## Metabolite changes in Mesotaenium endlicherianum cells after 2 hours of UV-B

Mesotaenium endlicherianum is a single-celled streptophyte alga from the zygnematophytes, the algal group closest to land plants. Cultures on solid medium were irradiated with UV-B peaking at 311 nm in addition to visible light, within a three-hour UV exposure. Cells taken at two hours were compared with visible-light controls sampled at the same time. Whole-cell methanol extracts were analysed by untargeted positive-mode LC-MS.

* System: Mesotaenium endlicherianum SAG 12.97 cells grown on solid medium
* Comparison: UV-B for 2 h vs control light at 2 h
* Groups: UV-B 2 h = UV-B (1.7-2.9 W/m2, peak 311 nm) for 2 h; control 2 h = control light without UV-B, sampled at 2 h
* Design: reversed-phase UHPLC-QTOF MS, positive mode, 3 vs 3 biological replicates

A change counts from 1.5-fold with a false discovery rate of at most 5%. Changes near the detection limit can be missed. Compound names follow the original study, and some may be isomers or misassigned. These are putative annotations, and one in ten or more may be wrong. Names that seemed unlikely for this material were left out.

Of 27 compounds tested, 11 were higher and 1 lower in “UV-B 2 h” than in “control 2 h”.

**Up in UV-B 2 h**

| compound | factor | same direction in |
| --- | --- | --- |
| Leucine | 6.9-fold | 3/3 |
| Valine | 4.2-fold | 3/3 |
| Tryptophan | 3.7-fold | 3/3 |
| Glycerophosphocholine | 3.3-fold | 3/3 |
| Guanosine | 2.6-fold | 3/3 |
| 5'-Methylthioadenosine | 2.5-fold | 3/3 |
| Phenylalanine | 2.3-fold | 3/3 |
| Proline | 2.3-fold | 3/3 |
| Uracil | 2.2-fold | 3/3 |
| UDP | 2.1-fold | 3/3 |
| NAD+ | 1.6-fold | 3/3 |

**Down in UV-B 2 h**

| compound | factor | same direction in |
| --- | --- | --- |
| S-Adenosylhomocysteine | 1.8-fold | 3/3 |

Several free amino acids are higher after two hours of UV-B, with leucine, valine, tryptophan, phenylalanine and proline all higher. Glycerophosphocholine, guanosine, uracil, UDP and NAD+ also rise, while S-adenosylhomocysteine falls. Names are putative matches by mass and fragmentation, and the UV plates received slightly less photosynthetic light than the controls.